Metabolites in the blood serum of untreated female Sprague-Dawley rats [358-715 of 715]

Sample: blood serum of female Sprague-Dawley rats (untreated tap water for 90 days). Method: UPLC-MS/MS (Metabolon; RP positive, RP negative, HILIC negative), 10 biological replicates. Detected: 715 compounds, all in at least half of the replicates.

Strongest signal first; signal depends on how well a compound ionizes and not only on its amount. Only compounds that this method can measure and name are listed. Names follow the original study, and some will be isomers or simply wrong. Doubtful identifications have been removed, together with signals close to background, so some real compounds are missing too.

| rank | compound | found in |
| --- | --- | --- |
| 358 | Malonic acid | 10/10 |
| 359 | Ribose | 10/10 |
| 360 | LPA 18:2 | 9/10 |
| 361 | Pro-Gly | 10/10 |
| 362 | Cinnamoylglycine | 10/10 |
| 363 | Cer 18:1;O2/16:0 | 10/10 |
| 364 | LPE 18:2 | 10/10 |
| 365 | Orotidine | 10/10 |
| 366 | LPE P-18:1 | 10/10 |
| 367 | CAR 18:1 | 10/10 |
| 368 | 7-Methylguanine | 10/10 |
| 369 | PC 18:2_18:3 | 10/10 |
| 370 | 6-Hydroxyindole sulfate | 10/10 |
| 371 | FA 20:1;DC | 10/10 |
| 372 | gamma-Glu-Val | 10/10 |
| 373 | N-Acetylisoleucine | 10/10 |
| 374 | N-Acetylisoputreanine | 10/10 |
| 375 | LPE P-16:0 | 10/10 |
| 376 | Hypotaurine | 10/10 |
| 377 | 5'-Methylthioadenosine | 10/10 |
| 378 | Pyridoxal | 10/10 |
| 379 | Benzoic acid | 10/10 |
| 380 | Tetradecanedioic acid | 10/10 |
| 381 | Cytosine | 10/10 |
| 382 | Imidazolepropionic acid | 10/10 |
| 383 | PI 16:0_20:4 | 10/10 |
| 384 | N-Acetyl-1-methylhistidine | 10/10 |
| 385 | PE P-16:0/20:4 | 10/10 |
| 386 | Phenyllactic acid | 10/10 |
| 387 | N-Acetylmethionine | 10/10 |
| 388 | LPE 18:1 | 10/10 |
| 389 | 2,3-Dihydroxy-5-methylthio-4-pentenoic acid | 10/10 |
| 390 | PE 18:0_22:6 | 10/10 |
| 391 | CAR 14:1 | 10/10 |
| 392 | 20alpha-Dihydroprogesterone | 10/10 |
| 393 | 3-Methylglutaconic acid | 10/10 |
| 394 | 4-Hydroxybutyric acid | 10/10 |
| 395 | Octadecadienedioic acid | 10/10 |
| 396 | Propionylglycine | 10/10 |
| 397 | alpha-CEHC | 10/10 |
| 398 | Pentonic acid | 10/10 |
| 399 | gamma-Glu-Glu | 10/10 |
| 400 | N-Acetylasparagine | 10/10 |
| 401 | Cer 42:3;O2 | 10/10 |
| 402 | Glycerophosphoethanolamine | 10/10 |
| 403 | SM 39:2;O2 | 10/10 |
| 404 | Taurolithocholic acid 3-sulfate | 10/10 |
| 405 | Isovalerylglycine | 10/10 |
| 406 | Adenine | 10/10 |
| 407 | LPC P-16:0 | 10/10 |
| 408 | CAR 16:1 | 10/10 |
| 409 | PE 16:0_22:6 | 10/10 |
| 410 | 2-Acetamidophenol sulfate | 10/10 |
| 411 | N-Acetylneuraminic acid | 10/10 |
| 412 | Guanidoacetic acid | 10/10 |
| 413 | gamma-Glu-Leu | 10/10 |
| 414 | Eicosanedioic acid | 10/10 |
| 415 | Cinnamic acid | 10/10 |
| 416 | PC P-16:0/18:1 | 10/10 |
| 417 | Glycohyodeoxycholic acid | 10/10 |
| 418 | 4-Ethylcatechol sulfate | 10/10 |
| 419 | Azelaic acid | 10/10 |
| 420 | Cystathionine | 10/10 |
| 421 | Dihydroorotic acid | 10/10 |
| 422 | MG 18:3 | 9/10 |
| 423 | LPI 18:1 | 10/10 |
| 424 | Glycochenodeoxycholic acid | 10/10 |
| 425 | epsilon-(gamma-Glutamyl)lysine | 10/10 |
| 426 | 1-Pyrroline-5-carboxylic acid | 10/10 |
| 427 | Carnosine | 10/10 |
| 428 | p-Coumaric acid sulfate | 10/10 |
| 429 | 3-Methoxytyrosine | 10/10 |
| 430 | 2-Hydroxy-3-methylpentanoic acid | 10/10 |
| 431 | Anthranilic acid | 10/10 |
| 432 | PE 16:0_18:1 | 10/10 |
| 433 | 1-Methyladenosine | 10/10 |
| 434 | Cysteinesulfinic acid | 10/10 |
| 435 | Glycerophosphoglycerol | 10/10 |
| 436 | Deoxycholic acid | 7/10 |
| 437 | N-Carboxymethylalanine | 10/10 |
| 438 | Glycomuricholic acid | 10/10 |
| 439 | Xanthosine | 10/10 |
| 440 | gamma-Glu-His | 10/10 |
| 441 | SM 38:3;O2 | 10/10 |
| 442 | 4-Vinylphenol sulfate | 10/10 |
| 443 | 2-Hydroxyisocaproic acid | 10/10 |
| 444 | 2-Aminoadipic acid | 10/10 |
| 445 | N-Oleoyl taurine | 10/10 |
| 446 | 3-Hydroxydodecanoic acid | 10/10 |
| 447 | 3-(3-Hydroxyphenyl)propionic acid sulfate | 10/10 |
| 448 | SM 36:0;O2 | 10/10 |
| 449 | Arabitol or Xylitol | 10/10 |
| 450 | Thymidine sulfate | 10/10 |
| 451 | PE P-18:0/18:2 | 10/10 |
| 452 | MG 14:0 | 10/10 |
| 453 | N-Methylproline | 10/10 |
| 454 | SM 18:2;O2/18:1 | 10/10 |
| 455 | 6-Oxolithocholic acid | 10/10 |
| 456 | 3-Hydroxydecanoic acid | 10/10 |
| 457 | N-Acetylhomocitrulline | 10/10 |
| 458 | PE 18:0_18:1 | 10/10 |
| 459 | HexCer 18:1;O2/16:0 | 10/10 |
| 460 | Urocanic acid | 10/10 |
| 461 | N-Acetylcitrulline | 10/10 |
| 462 | N-Acetylproline | 10/10 |
| 463 | N1-Methyl-2-pyridone-5-carboxamide | 10/10 |
| 464 | PE 18:1_20:4 | 10/10 |
| 465 | 4-Hydroxyphenylacetic acid | 10/10 |
| 466 | Thioproline | 10/10 |
| 467 | 3-Hydroxyhexanoic acid | 10/10 |
| 468 | 1-Methyl-4-imidazoleacetic acid | 10/10 |
| 469 | 3-Hydroxyoctanoic acid | 10/10 |
| 470 | Cysteine | 10/10 |
| 471 | N-Formylmethionine | 10/10 |
| 472 | CAR 8:0 | 10/10 |
| 473 | Inosine | 10/10 |
| 474 | N-Acetyltyrosine | 10/10 |
| 475 | 11-Dehydrocorticosterone | 10/10 |
| 476 | N1-Acetylspermidine or N8-Acetylspermidine | 10/10 |
| 477 | N-Stearoyltaurine | 10/10 |
| 478 | CAR 22:6 | 10/10 |
| 479 | N6-Acetyllysine | 10/10 |
| 480 | Methyl phosphate | 10/10 |
| 481 | Pi-Methylimidazoleacetic acid | 10/10 |
| 482 | Cer 18:1;O2/18:0 | 10/10 |
| 483 | gamma-CEHC sulfate | 10/10 |
| 484 | N-Palmitoyltaurine | 10/10 |
| 485 | 2-Hydroxybehenic acid | 10/10 |
| 486 | PS 18:0_20:4 | 9/10 |
| 487 | 2'-O-Methylcytidine | 10/10 |
| 488 | PE 16:0_18:2 | 10/10 |
| 489 | 2-Hydroxyadipic acid | 10/10 |
| 490 | Sedoheptulose | 9/10 |
| 491 | Chenodeoxycholic acid sulfate | 10/10 |
| 492 | Nicotinic acid riboside | 10/10 |
| 493 | 1-Methylhypoxanthine | 10/10 |
| 494 | 4-Acetamidobutanoic acid | 10/10 |
| 495 | PI 16:0_18:2 | 10/10 |
| 496 | Isobutyrylglycine | 10/10 |
| 497 | DG 18:2_22:6 | 8/10 |
| 498 | CAR 18:0 | 10/10 |
| 499 | 2-Aminoheptanoic acid | 10/10 |
| 500 | 3-Hydroxyhippuric acid | 10/10 |
| 501 | Putrescine | 10/10 |
| 502 | Arachidonoylcholine | 10/10 |
| 503 | CAR 18:2 | 10/10 |
| 504 | Valeric acid | 10/10 |
| 505 | PE P-16:0/18:1 | 10/10 |
| 506 | Ophthalmic acid | 10/10 |
| 507 | FA 12:2 | 10/10 |
| 508 | PC P-16:0/18:2 | 10/10 |
| 509 | PE P-18:0/18:1 | 10/10 |
| 510 | PI 18:0_18:2 | 10/10 |
| 511 | N-Acetylglutamic acid | 10/10 |
| 512 | Docosanedioic acid | 10/10 |
| 513 | CAR 12:0 | 10/10 |
| 514 | gamma-Glu-Tyr | 10/10 |
| 515 | N2,N5-Diacetylornithine | 10/10 |
| 516 | N-Acetyl-2-aminooctanoic acid | 10/10 |
| 517 | Pimelic acid | 10/10 |
| 518 | N-Acetylhistidine | 10/10 |
| 519 | 5-Methylthioribose | 10/10 |
| 520 | gamma-Glu-Ile | 10/10 |
| 521 | SM 18:1;O2/16:0;O | 10/10 |
| 522 | Mevalonolactone | 9/10 |
| 523 | N-Acetylvaline | 10/10 |
| 524 | CAR 10:0 | 10/10 |
| 525 | Mevalonic acid | 10/10 |
| 526 | Dodecanedioic acid | 10/10 |
| 527 | 2-Hydroxyeicosanoic acid | 10/10 |
| 528 | Sebacic acid | 10/10 |
| 529 | 12-Ketochenodeoxycholic acid | 10/10 |
| 530 | CAR 10:1 | 10/10 |
| 531 | N-Stearoylserine | 10/10 |
| 532 | Heptanoic acid | 10/10 |
| 533 | Linoleoyl ethanolamide | 10/10 |
| 534 | 3-Indoleglyoxylic acid | 10/10 |
| 535 | Genistein glucuronide | 10/10 |
| 536 | 4-Hydroxyphenylpyruvic acid | 10/10 |
| 537 | Hydroquinone sulfate | 10/10 |
| 538 | 1-Carboxyethylvaline | 10/10 |
| 539 | N-Acetyl-beta-alanine | 10/10 |
| 540 | Lithocholic acid | 7/10 |
| 541 | Quinolinic acid | 10/10 |
| 542 | Sphingosine | 10/10 |
| 543 | N-Linoleoyltaurine | 10/10 |
| 544 | Nonadecanedioic acid | 10/10 |
| 545 | HexCer 18:1;O2/18:0 | 10/10 |
| 546 | LPA 18:0 | 10/10 |
| 547 | Glycerophosphoserine | 10/10 |
| 548 | Hypoxanthine | 10/10 |
| 549 | 1-Carboxyethylphenylalanine | 10/10 |
| 550 | C-Glycosyltryptophan | 10/10 |
| 551 | gamma-Glu-Phe | 10/10 |
| 552 | Guanidinoethyl sulfonate | 10/10 |
| 553 | MG 22:6 | 8/10 |
| 554 | 1-Carboxyethylleucine | 10/10 |
| 555 | Imidazolelactic acid | 10/10 |
| 556 | Succinoyltaurine | 10/10 |
| 557 | 3-Methyladipic acid | 10/10 |
| 558 | 3-(2-Hydroxyphenyl)propanoic acid | 10/10 |
| 559 | LPA 16:0 | 10/10 |
| 560 | 5-Methyluridine | 10/10 |
| 561 | N-Acetylcarnosine | 10/10 |
| 562 | Xanthurenic acid | 10/10 |
| 563 | Daidzein 7-O-glucuronide | 10/10 |
| 564 | Stearoylcholine | 10/10 |
| 565 | Suberic acid | 10/10 |
| 566 | 7-Ketolithocholic acid | 8/10 |
| 567 | CAR 12:1 | 10/10 |
| 568 | Methylguanidine | 10/10 |
| 569 | 4-Hydroxyhippuric acid | 10/10 |
| 570 | 7-Hydroxyindole sulfate | 10/10 |
| 571 | Palmitoylcholine | 10/10 |
| 572 | 2,3-Dihydroxyisovaleric acid | 10/10 |
| 573 | Cysteinylglycine disulfide | 10/10 |
| 574 | Caffeic acid sulfate | 10/10 |
| 575 | Desaminotyrosine | 10/10 |
| 576 | Linoleoylcholine | 10/10 |
| 577 | 3-Oxocholic acid | 10/10 |
| 578 | Galactosylhydroxylysine | 10/10 |
| 579 | Oxindole | 10/10 |
| 580 | 2-Hydroxydecanoic acid | 10/10 |
| 581 | Phenylpyruvic acid | 10/10 |
| 582 | Argininosuccinic acid | 10/10 |
| 583 | Tiglylcarnitine | 10/10 |
| 584 | N-Palmitoylglycine | 9/10 |
| 585 | Carboxyethyl-GABA | 10/10 |
| 586 | N-Formylphenylalanine | 8/10 |
| 587 | Sphinganine | 10/10 |
| 588 | Daidzein | 10/10 |
| 589 | CAR 20:4 | 10/10 |
| 590 | 4-Acetylphenol sulfate | 10/10 |
| 591 | SM 18:0;O2/22:0 | 10/10 |
| 592 | Murideoxycholic acid | 9/10 |
| 593 | Salicyluric acid | 10/10 |
| 594 | 6-Oxopiperidine-2-carboxylic acid | 9/10 |
| 595 | S-Methylcysteine | 10/10 |
| 596 | 3-Amino-2-piperidone | 10/10 |
| 597 | Cer 38:1;O2 | 10/10 |
| 598 | gamma-Tocotrienol | 10/10 |
| 599 | Decadienedioic acid | 10/10 |
| 600 | Catechol glucuronide | 10/10 |
| 601 | 3beta-Hydroxy-5-cholestenoic acid | 10/10 |
| 602 | Phenylacetylglutamine | 10/10 |
| 603 | 2-Hydroxy-4-(methylthio)butanoic acid | 10/10 |
| 604 | 2-Hydroxyoctanoic acid | 10/10 |
| 605 | Phenylpropionylglycine | 10/10 |
| 606 | Ribitol | 10/10 |
| 607 | Formiminoglutamic acid | 10/10 |
| 608 | Phenylacetic acid | 10/10 |
| 609 | Glycerophosphoinositol | 10/10 |
| 610 | 4-Hydroxyglutamic acid | 10/10 |
| 611 | Hexanoylglycine | 10/10 |
| 612 | O-Sulfotyrosine | 10/10 |
| 613 | Picolinoylglycine | 10/10 |
| 614 | 3-Hydroxysebacic acid | 10/10 |
| 615 | Pyridoxamine | 9/10 |
| 616 | 4-Hydroxycinnamic acid | 10/10 |
| 617 | Erythritol | 8/10 |
| 618 | 7-Hydroxycholesterol | 8/10 |
| 619 | 1-Methyladenine | 10/10 |
| 620 | 4-Allylphenol sulfate | 10/10 |
| 621 | CAR 18:1;OH | 10/10 |
| 622 | Docosahexaenoylcholine | 10/10 |
| 623 | 5-Hydroxyindoleacetic acid | 10/10 |
| 624 | LPG 18:2 | 7/10 |
| 625 | 2,3-Dihydroxy-2-methylbutanoic acid | 7/10 |
| 626 | Methionine sulfone | 10/10 |
| 627 | PG 18:0_18:1 | 10/10 |
| 628 | Hydroxyasparagine | 10/10 |
| 629 | PI 16:0_18:1 | 10/10 |
| 630 | Stearoyl ethanolamide | 10/10 |
| 631 | 4-Hydroxyphenylacetylglycine | 10/10 |
| 632 | 1-Carboxyethylisoleucine | 10/10 |
| 633 | SM 32:2;O2 | 9/10 |
| 634 | Adenosine | 10/10 |
| 635 | Hyocholic acid | 10/10 |
| 636 | Cholest-4-en-3-one | 9/10 |
| 637 | 2-Furoylglycine | 10/10 |
| 638 | Thymine | 10/10 |
| 639 | N2-Acetyllysine | 10/10 |
| 640 | 12-Ketolithocholic acid | 9/10 |
| 641 | CAR 6:0;OH | 10/10 |
| 642 | Butenoylglycine | 10/10 |
| 643 | 2-Methylbutyrylglycine | 10/10 |
| 644 | N-Methylpipecolic acid | 10/10 |
| 645 | LPG 16:0 | 8/10 |
| 646 | FA 10:1 | 9/10 |
| 647 | Glutathione disulfide | 10/10 |
| 648 | Phenyl glucuronide | 10/10 |
| 649 | alpha-CEHC sulfate | 10/10 |
| 650 | 2'-O-Methyluridine | 10/10 |
| 651 | Gly-Val | 10/10 |
| 652 | Undecanedioic acid | 10/10 |
| 653 | Dihydroferulic acid sulfate | 9/10 |
| 654 | CAR 16:0;OH | 8/10 |
| 655 | 2-Hydroxydecanedioic acid | 10/10 |
| 656 | 2-Hydroxyheptanoic acid | 9/10 |
| 657 | S-Methylcysteine sulfoxide | 10/10 |
| 658 | Methyl glucopyranoside | 10/10 |
| 659 | 6-Bromotryptophan | 10/10 |
| 660 | Cer 18:0;O2/16:0 | 8/10 |
| 661 | Vanillactic acid | 10/10 |
| 662 | 3-Hydroxy-2-methylpyridine sulfate | 10/10 |
| 663 | N2,N6-Diacetyllysine | 10/10 |
| 664 | CAR 3:0;DC | 10/10 |
| 665 | N-Formylanthranilic acid | 9/10 |
| 666 | Phenylacetylcarnitine | 7/10 |
| 667 | Succinyladenosine | 10/10 |
| 668 | Taurolithocholic acid | 6/10 |
| 669 | Taurocholenate sulfate | 10/10 |
| 670 | gamma-CEHC | 10/10 |
| 671 | CAR 10:0;OH | 10/10 |
| 672 | Indoleacetylcarnitine | 10/10 |
| 673 | Equol sulfate | 9/10 |
| 674 | Hercynine | 8/10 |
| 675 | N-Acetylmethionine sulfoxide | 10/10 |
| 676 | Isocitric acid | 10/10 |
| 677 | Indole-3-carboxylic acid | 10/10 |
| 678 | N2-Acetylornithine | 10/10 |
| 679 | Phosphocreatine | 10/10 |
| 680 | N-Acetyl-S-(3-hydroxypropyl)cysteine | 10/10 |
| 681 | S-Adenosylhomocysteine | 10/10 |
| 682 | Daidzein sulfate | 9/10 |
| 683 | S-Methylmethionine | 9/10 |
| 684 | Genistein | 10/10 |
| 685 | N2,N2-Dimethylguanosine | 8/10 |
| 686 | Ectoine | 8/10 |
| 687 | Tetradecadienedioic acid | 10/10 |
| 688 | Hydroxytrimethyllysine | 9/10 |
| 689 | Ile-Gly | 8/10 |
| 690 | 1-Carboxyethyltyrosine | 10/10 |
| 691 | N6-Carbamoylthreonyladenosine | 10/10 |
| 692 | 3-Methoxycatechol sulfate | 8/10 |
| 693 | N-Acetylputrescine | 10/10 |
| 694 | 4-Methoxyphenol sulfate | 9/10 |
| 695 | Oxindole-3-acetic acid | 10/10 |
| 696 | Sphingadienine | 10/10 |
| 697 | Oleoylcholine | 7/10 |
| 698 | Phenylacetylglutamic acid | 8/10 |
| 699 | Ascorbic acid 2-sulfate | 8/10 |
| 700 | CAR 15:0 | 7/10 |
| 701 | N6-Methyladenosine | 9/10 |
| 702 | Tauroursodeoxycholic acid | 7/10 |
| 703 | Nicotinamide N-oxide | 7/10 |
| 704 | S-Carboxymethylcysteine | 10/10 |
| 705 | gamma-Glu-Trp | 10/10 |
| 706 | N-Glycolylneuraminic acid | 7/10 |
| 707 | Ethyl alpha-glucopyranoside | 9/10 |
| 708 | Ferulic acid | 8/10 |
| 709 | 3-Hydroxydodecanedioic acid | 8/10 |
| 710 | N-Acetylhistamine | 10/10 |
| 711 | Gly-Leu | 7/10 |
| 712 | alpha-CEHC glucuronide | 7/10 |
| 713 | N-Acetylpyrraline | 6/10 |
| 714 | 3-Acetylphenol sulfate | 7/10 |
| 715 | beta-Citrylglutamic acid | 6/10 |